Title: Blood metabolites in hairless mice 4 h after oral resveratrol

Resveratrol is a plant polyphenol with low oral bioavailability. After absorption it is largely converted by the gut and liver into sulfate and glucuronide conjugates, and gut bacteria reduce it to dihydroresveratrol. Hairless mice were given 1 mg resveratrol in saline by mouth. Whole blood was collected 4 h later and compared with blood from undosed control mice.

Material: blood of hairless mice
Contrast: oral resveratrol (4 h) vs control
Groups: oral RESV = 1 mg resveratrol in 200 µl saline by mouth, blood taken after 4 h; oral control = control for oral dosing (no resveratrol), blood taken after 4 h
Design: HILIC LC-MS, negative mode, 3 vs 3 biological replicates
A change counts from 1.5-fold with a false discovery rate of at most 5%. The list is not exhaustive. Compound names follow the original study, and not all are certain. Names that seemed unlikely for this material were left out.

Of 96 compounds compared, 2 were higher and none lower in “oral RESV” than in “oral control”.

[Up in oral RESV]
compound	fold
Dihydroresveratrol glucuronide	1800x

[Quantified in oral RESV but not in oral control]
metabolite	replicates detected
Resveratrol sulfate	3/3

Both compounds that rose are resveratrol-derived. A dihydroresveratrol glucuronide rose strongly, which reflects bacterial reduction in the gut followed by host conjugation, and resveratrol sulfate was detected only in dosed animals. The sulfate peak may include several co-eluting positional isomers.